Thr-Pro

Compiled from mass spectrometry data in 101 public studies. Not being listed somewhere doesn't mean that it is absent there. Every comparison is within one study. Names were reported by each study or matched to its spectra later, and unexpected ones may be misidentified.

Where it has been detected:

• feces (Mus musculus) [21 studies]
• feces (Homo sapiens) [14 studies]
• cecal contents (Mus musculus) [5 studies]
• colon contents (Mus musculus) [4 studies]
• rumen fluid (Capra hircus) [2 studies]
• cecal contents (Gallus gallus) [2 studies]
• feces (Rattus norvegicus) [2 studies]
• cecal contents (Rattus norvegicus) [2 studies]
• intestinal contents (Acrossocheilus fasciatus) [1 study]
• cultured cells (Alexandrium pacificum) [1 study]
• whole plant (Arabidopsis thaliana) [1 study]
• leaf (Avena sativa) [1 study]
• whole larva (Bombyx mori) [1 study]
• rumen fluid (Bos grunniens) [1 study]
• jejunal contents (Bos taurus) [1 study]
• feces (Bos taurus) [1 study]
• rumen fluid (Bos taurus) [1 study]
• cultured cells (Chlorella sp.) [1 study]
• liver (Eleutheronema tetradactylum) [1 study]
• cultured cells (Escherichia coli) [1 study]
• cecum (Gallus gallus) [1 study]
• jejunal contents (Gallus gallus) [1 study]
• leaf (Ginkgo biloba) [1 study]
• liver (Homo sapiens) [1 study]
• vagina (Homo sapiens) [1 study]
• HK-2 cells (Homo sapiens) [1 study]
• HEK293 cells (Homo sapiens) [1 study]
• diabetic foot ulcer (Homo sapiens with Staphylococcus aureus) [1 study]
• colon (Homo sapiens) [1 study]
• saliva (Homo sapiens) [1 study]
• leaf (Lotus corniculatus) [1 study]
• fine root (Lotus corniculatus) [1 study]
• intestinal contents (Micropterus salmoides) [1 study]
• cecal contents (Mus musculus with Clostridioides difficile) [1 study]
• intestine (Mus musculus) [1 study]
• intestinal contents (Mus musculus) [1 study]
• colon (Mus musculus) [1 study]
• colonic contents (Mus musculus) [1 study]
• cultured cells (Nostoc sp.) [1 study]
• rumen fluid (Ovis aries) [1 study]
• feces (Ovis aries) [1 study]
• hemolymph (Plagiodera versicolora) [1 study]
• fruiting body (Pleurotus geesteranus) [1 study]
• leaf (Populus deltoides) [1 study]
• phloem (Populus deltoides) [1 study]
• feces (Rhinolophus ferrumequinum) [1 study]
• intestine (Seriola dumerili) [1 study]
• intestinal contents (Siniperca chuatsi) [1 study]
• cultured cells (Staphylococcus aureus) [1 study]
• cultured cells (Streptomyces ambofaciens) [1 study]
• cultured cells (Streptomyces clavuligerus) [1 study]
• cultured cells (Streptomyces coelicolor) [1 study]
• colon contents (Sus scrofa) [1 study]
• feces (Trachemys scripta elegans) [1 study]
• anther (Triticum aestivum with Fusarium graminearum) [1 study]

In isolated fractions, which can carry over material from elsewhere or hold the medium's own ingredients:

• cell suspension culture, soluble fraction (Arabidopsis thaliana) [1 study]
• hepatocytes, culture medium (Homo sapiens) [1 study]
• cultured cells, culture medium (Lacticaseibacillus rhamnosus) [1 study]
• cultured cells, outer membrane vesicles (Lactococcus lactis) [1 study]
• cultured cells, culture medium (Limosilactobacillus fermentum) [1 study]

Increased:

• Fusarium graminearum co-culture 24 h vs 0 h — anthers of Triticum aestivum plants at flowering — 5x (n=3)
• Rosenbergiella nectarea mono-colonization vs germ-free — hemolymph of third-instar Plagiodera versicolora larvae — 3.6x (n=3)

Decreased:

• chronic restraint stress vs no stress — caecal contents of male rats — 2x (n=6)
• DSS-induced colitis vs healthy — feces of mice — 2.1x (n=9)
• acute GVHD (bone marrow plus T cells) vs bone marrow only transplant — colonic feces of BALB/c recipient mice 14 days after allogeneic transplantation — 2.4x (n=6)
• azithromycin exposure vs no antibiotic — feces of male C57BL/6J mice — 2.3x (n=10)
• cefaclor exposure vs no antibiotic — feces of male C57BL/6J mice — 2.4x (n=10)

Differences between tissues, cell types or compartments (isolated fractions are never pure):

• leaf vs fine root — Geranium pratense — 2.3x higher (n=19)
• leaf vs fine root — Lotus corniculatus — 5.6x higher (n=22)
• leaf vs fine root — Medicago x varia — 2.5x lower (n=20)